== Estrone sulfate ==

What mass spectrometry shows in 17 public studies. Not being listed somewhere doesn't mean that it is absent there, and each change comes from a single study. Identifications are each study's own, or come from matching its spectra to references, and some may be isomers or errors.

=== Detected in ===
• blood serum (Homo sapiens) | 6 studies
• blood plasma (Homo sapiens) | 5 studies
• blood plasma (Bos taurus) | 3 studies
• follicular fluid (Homo sapiens) | 1 study
• placenta (Sus scrofa) | 1 study

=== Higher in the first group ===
• estrogen-only hormone therapy vs no hormone use — serum of postmenopausal women — 2.8× (n=332)
• estrogen plus progestin hormone therapy vs no hormone use — serum of postmenopausal women — 3× (n=337)